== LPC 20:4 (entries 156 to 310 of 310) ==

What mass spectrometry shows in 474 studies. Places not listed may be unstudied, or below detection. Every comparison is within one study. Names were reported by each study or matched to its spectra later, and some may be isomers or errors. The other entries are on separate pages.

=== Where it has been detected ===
  parietal cortex (Macaca fascicularis) [1 study]
  primary visual cortex (Macaca fascicularis) [1 study]
  colon (Macaca fascicularis) [1 study]
  blood plasma (Macaca fascicularis with Plasmodium knowlesi) [1 study]
  bone marrow plasma (Macaca fascicularis with Plasmodium knowlesi) [1 study]
  blood plasma (Macaca mulatta with Plasmodium coatneyi) [1 study]
  bone marrow plasma (Macaca mulatta with Plasmodium knowlesi) [1 study]
  hemolymph (Macrobrachium rosenbergii) [1 study]
  hepatopancreas (Macrobrachium rosenbergii) [1 study]
  intestinal contents (Micropterus salmoides) [1 study]
  embryonic fibroblasts (Mus musculus) [1 study]
  glioblastoma (Mus musculus) [1 study]
  lung (Mus musculus) [1 study]
  striatum (Mus musculus) [1 study]
  chondrocytes (Mus musculus) [1 study]
  duodenal contents (Mus musculus) [1 study]
  jejunal contents (Mus musculus) [1 study]
  ileal contents (Mus musculus) [1 study]
  feces (Mus musculus with Romboutsia ilealis) [1 study]
  enthesis interstitial fluid (Mus musculus) [1 study]
  sperm (Mus musculus) [1 study]
  hematopoietic stem cells (Mus musculus) [1 study]
  testis (Mus musculus) [1 study]
  tumor-associated macrophages (Mus musculus) [1 study]
  oral squamous cell carcinoma (Mus musculus) [1 study]
  femur (Mus musculus) [1 study]
  MPC-5 cells (Mus musculus) [1 study]
  heart left ventricle (Mus musculus) [1 study]
  group 2 innate lymphoid cells (Mus musculus) [1 study]
  feces (Mus musculus with Rhizopus microsporus) [1 study]
  bone marrow-derived osteoclasts (Mus musculus) [1 study]
  RAW264.7 cells (Mus musculus) [1 study]
  hepatocellular carcinoma (Mus musculus) [1 study]
  jejunum (Mus musculus) [1 study]
  medial prefrontal cortex (Mus musculus) [1 study]
  BV-2 cells (Mus musculus) [1 study]
  intestinal contents (Mus musculus) [1 study]
  frontal lobe (Mus musculus) [1 study]
  skin wound (Mus musculus) [1 study]
  feces (Mus musculus with Limosilactobacillus fermentum) [1 study]
  spleen B cells (Mus musculus) [1 study]
  skin (Mus musculus) [1 study]
  tear fluid (Mus musculus) [1 study]
  KPC cells (Mus musculus) [1 study]
  feces (Mus musculus with Saccharomyces boulardii) [1 study]
  MC3T3-E1 cells (Mus musculus) [1 study]
  hepatocytes (Mus musculus) [1 study]
  milk (Mus musculus) [1 study]
  liver tumor (Mus musculus) [1 study]
  CD4+ T cells (Mus musculus) [1 study]
  colon contents (Mus musculus with Toxoplasma gondii) [1 study]
  subcutaneous adipose tissue (Mus musculus) [1 study]
  colonic contents (Mus musculus) [1 study]
  gut contents (Mus musculus) [1 study]
  stomach (Mus musculus) [1 study]
  inner ear (Mus musculus) [1 study]
  NIH-3T3 cells (Mus musculus) [1 study]
  epididymal white adipose tissue (Mus musculus) [1 study]
  visceral white adipose tissue (Mus musculus) [1 study]
  brown adipose tissue (Mus musculus) [1 study]
  macrophages (Mus musculus) [1 study]
  articular cartilage (Mus musculus) [1 study]
  bone marrow stromal cells (Mus musculus) [1 study]
  bone marrow monocytes (Mus musculus) [1 study]
  ovary (Mytilus edulis) [1 study]
  testis (Mytilus edulis) [1 study]
  longissimus dorsi muscle (Oryctolagus cuniculus) [1 study]
  abdominal aorta (Oryctolagus cuniculus) [1 study]
  blood plasma (Ovis aries) [1 study]
  colonic contents (Ovis aries) [1 study]
  feces (Ovis aries) [1 study]
  skeletal muscle satellite cells (Ovis aries) [1 study]
  longissimus dorsi muscle (Ovis aries) [1 study]
  left ventricle (Papio anubis) [1 study]
  colon (Rattus norvegicus) [1 study]
  lung (Rattus norvegicus) [1 study]
  myocardium (Rattus norvegicus) [1 study]
  hippocampus (Rattus norvegicus) [1 study]
  feces (Rhinolophus ferrumequinum) [1 study]
  intestine (Seriola dumerili) [1 study]
  liver (Silurus meridionalis) [1 study]
  intestinal contents (Siniperca chuatsi) [1 study]
  biceps femoris muscle (Sus scrofa) [1 study]
  endometrium (Sus scrofa) [1 study]
  backfat (Sus scrofa) [1 study]
  abdominal subcutaneous adipose tissue (Sus scrofa) [1 study]
  perivascular adipose tissue (Sus scrofa) [1 study]
  bone marrow adipose tissue (Sus scrofa) [1 study]
  mesenteric adipose tissue (Sus scrofa) [1 study]
  epicardial adipose tissue (Sus scrofa) [1 study]
  omental adipose tissue (Sus scrofa) [1 study]
  subcutaneous adipose tissue (Sus scrofa) [1 study]
  intermuscular adipose tissue (Sus scrofa) [1 study]
  mammary adipose tissue (Sus scrofa) [1 study]
  pericardial adipose tissue (Sus scrofa) [1 study]
  perirenal adipose tissue (Sus scrofa) [1 study]
  retroperitoneal adipose tissue (Sus scrofa) [1 study]
  spleen-associated adipose tissue (Sus scrofa) [1 study]
  longissimus dorsi muscle (Sus scrofa) [1 study]
  heart (Sus scrofa) [1 study]
  liver (Sus scrofa) [1 study]
  ileum (Sus scrofa) [1 study]
  bloodstream form (Trypanosoma brucei) [1 study]
  seminal plasma (Tursiops truncatus) [1 study]
  blubber (Tursiops truncatus) [1 study]

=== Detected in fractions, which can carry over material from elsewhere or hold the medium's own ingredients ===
  urine, extracellular vesicles (Homo sapiens) [1 study]
  adipocytes, culture medium (Homo sapiens) [1 study]
  U251 cells, Golgi apparatus (Homo sapiens) [1 study]
  U251 cells, endoplasmic reticulum (Homo sapiens) [1 study]
  brain, Golgi apparatus (Homo sapiens) [1 study]
  bone marrow, blood plasma (Macaca mulatta with Plasmodium knowlesi) [1 study]
  BV-2 cells, culture medium (Mus musculus) [1 study]
  hepatocytes, lipid droplets (Mus musculus) [1 study]
  brain, crude synaptosomal fraction (Rattus norvegicus) [1 study]
  brain, synaptosomes (Rattus norvegicus) [1 study]
  brain, synaptic junctions (Rattus norvegicus) [1 study]

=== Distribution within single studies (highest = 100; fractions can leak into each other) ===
  Rattus norvegicus: fractions of brain: synaptosomes 100, synaptic junctions 79, crude synaptosomal fraction 45

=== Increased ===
  high-fat diet vs normal diet, both with LPS [blood serum of LPS-treated mice]: 1.8x (n=6)
  heifers vs growing heifers, both under normal conditions [blood serum of Holstein dairy cattle]: 2.1x (n=6)
  Scd1 knockout vs wild type, both differentiated for 96 h [mouse C2C12 cells]: 1.8x (n=3)
  DSS-induced colitis vs healthy control [cecal contents of C57 mice]: 5.7x (n=8)
  intestinal Muc2 knockout vs wild type, both with cerulein-induced acute pancreatitis [cecal contents of mice]: 2.9x (n=5)
  80 µmol/L gadolinium (8 days) vs normal medium [Euglena gracilis cultured cells]: 2.2x (n=3)
  30% alcohol (8 weeks) vs no alcohol [duodenal contents of male C57BL/6 mice]: 6.2x (n=6)
  TOFA (8 h) vs DMSO [SV40 large T-immortalized mouse embryonic fibroblasts]: 4.1x (n=3)
  TOFA plus erastin vs erastin alone (8 h) [SV40 large T-immortalized mouse embryonic fibroblasts]: 3.7x (n=3)
  quercetin (100 mg/kg, 14 days) vs saline, both with reflux esophagitis [lower esophagus of male Wistar rats]: 1.7x (n=6)
  antibiotic treatment vs none, both PRV-infected (2 dpi) [feces of mice]: 9.8x (n=4)
  high-fat diet vs control diet [feces of mice]: 8.9x (n=3)
  periodontitis vs periodontally healthy [human gingival tissue biopsies]: 1.6x (n=32)
  ccRCC tumour vs adjacent normal kidney [surgically resected human kidney tissue from clear cell renal cell carcinoma patients]: 3.8x (n=11)
  embryonic day 27 vs embryonic day 21 [skin of female Yulin black duck embryos]: 2.6x (n=6)
  AGI5198 (12.5 µM) vs DMSO, IDH1 R132H cells [Golgi-enriched fractions from human U251 glioma cells]: 2.4x (n=3)

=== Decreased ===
  cisplatin (10 µM, 24 h) vs control [cisplatin-resistant human A2780/DDP ovarian cancer cells]: 2.7x (n=3)
  FH-deficient RCC vs no-tumor controls [human blood plasma]: 2.6x (n=10)
  FH-deficient RCC vs FH-wildtype RCC [human blood plasma]: 2.2x (n=10)
  necropsy vs time point 1 of Plasmodium knowlesi infection [blood plasma of rhesus macaques (Macaca mulatta) infected with Plasmodium knowlesi sporozoites]: 2.9x (n=4)
  ethanol-fed (alcoholic liver injury) vs control diet, both gavaged with PBS [serum of mice]: 1.9x (n=5)
  carbapenem-susceptible K. pneumoniae sepsis vs culture-negative sepsis [serum of adult sepsis patients]: 1.8x (n=15)
  carbapenem-resistant K. pneumoniae sepsis vs culture-negative sepsis [serum of adult sepsis patients]: 1.9x (n=15)
  forced-swimming fatigue vs normal control [serum of Sprague-Dawley rats]: 1.9x (n=3)
  fatal vs asymptomatic COVID-19 [serum of adult COVID-19 patients without major comorbidities]: 1.6x (n=16)
  lactating cows vs heifers, both under normal conditions [blood serum of Holstein dairy cattle]: 1.7x (n=6)
  brown adipocyte-like differentiation (96 h) vs undifferentiated, wild type [mouse C2C12 cells]: 1.6x (n=3)
  L-NAME/high-salt hypertension vs normal control [colonic feces of mice]: 4.1x (n=6)
  Rhizopus microsporus var. rhizopodiformis gavage vs PBS gavage [feces of mice]: 7.6x (n=5)
  fecal microbiota transplantation vs none after antibiotics, both PRV-infected (2 dpi) [feces of mice]: 14x (n=4)
  Taz knockout vs wild type, both on control chow [heart of mice]: 3.3x (n=6)
  ETEC challenge vs unchallenged control [jejunum of yak calves]: 1.7x (n=8)
  high altitude (4250 m) vs low altitude (2960 m) population [liver of adult male wild toad-headed lizards (Phrynocephalus vlangalii)]: 1.9x (n=10)
  FACS sorting vs directly pelleted [thioglycollate-elicited peritoneal macrophages of 12-week-old C57BL/6 mice]: 1.6x (n=5)
  IDH1 R132C vs IDH1 wild type [endoplasmic reticulum-enriched fractions from human U251 glioma cells]: 2x (n=3)

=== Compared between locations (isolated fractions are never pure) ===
  synaptosomes vs crude synaptosomal fraction (P2) [Rattus norvegicus brain]: 2.2x higher (n=8)
  ovary vs testis [Mytilus edulis]: 2x lower (n=43)
  endoplasmic reticulum vs Golgi apparatus, IDH1 wild-type cells [Homo sapiens U251 cells]: 2.5x higher (n=3)